Rat serum metabolites across normal chow, high-fat diet and high-fat diet with oxymatrine (negative ion mode)

Rats were fed normal chow or a high-fat diet that induces fatty liver (MAFLD). A third group on the high-fat diet also received oxymatrine, a quinolizidine alkaloid from Sophora roots, at 160 mg/kg for 8 weeks. Serum was profiled by untargeted LC-MS in negative mode.

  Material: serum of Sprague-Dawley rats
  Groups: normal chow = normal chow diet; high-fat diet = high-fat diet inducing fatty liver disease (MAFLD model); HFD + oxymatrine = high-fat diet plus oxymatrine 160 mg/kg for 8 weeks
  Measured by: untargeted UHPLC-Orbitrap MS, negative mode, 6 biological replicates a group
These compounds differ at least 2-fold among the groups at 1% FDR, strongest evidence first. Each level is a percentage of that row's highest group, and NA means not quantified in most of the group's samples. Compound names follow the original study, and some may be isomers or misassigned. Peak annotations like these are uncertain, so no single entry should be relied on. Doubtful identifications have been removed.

  N-Acetyltryptophan [normal chow = 25, high-fat diet = 25, HFD + oxymatrine = 100]
  Desaminotyrosine [normal chow = 23, high-fat diet = 24, HFD + oxymatrine = 100]
  9-OxoODE [normal chow = 100, high-fat diet = 32, HFD + oxymatrine = 42]
  Glucuronic acid [normal chow = 40, high-fat diet = 37, HFD + oxymatrine = 100]
  PE 18:0_22:6 [normal chow = 45, high-fat diet = 100, HFD + oxymatrine = 23]
  4-Hydroxyphenylacetic acid [normal chow = 29, high-fat diet = 26, HFD + oxymatrine = 100]
  Tetradecanedioic acid [normal chow = 100, high-fat diet = 33, HFD + oxymatrine = 60]
  N-Acetylhistidine [normal chow = 38, high-fat diet = 43, HFD + oxymatrine = 100]
  Gluconic acid [normal chow = 30, high-fat diet = 44, HFD + oxymatrine = 100]
  alpha-Linolenic acid [normal chow = 100, high-fat diet = 47, HFD + oxymatrine = 35]
  13-HODE [normal chow = 100, high-fat diet = 39, HFD + oxymatrine = 55]
  Tauro-beta-muricholic acid [normal chow = 100, high-fat diet = 67, HFD + oxymatrine = 31]
  Phenylacetylglycine [normal chow = 41, high-fat diet = 50, HFD + oxymatrine = 100]
  alpha-CEHC [normal chow = 91, high-fat diet = 100, HFD + oxymatrine = 36]
  Butyric acid [normal chow = 100, high-fat diet = 73, HFD + oxymatrine = 45]

Aromatic compounds, including N-acetyltryptophan and the largely gut-bacterial products desaminotyrosine and 4-hydroxyphenylacetic acid, peak in the oxymatrine group. The linoleate oxidation products 9-OxoODE and 13-HODE, along with alpha-linolenic acid, peak on normal chow. Because the chow and high-fat diets differ in composition, some differences reflect what the animals ate.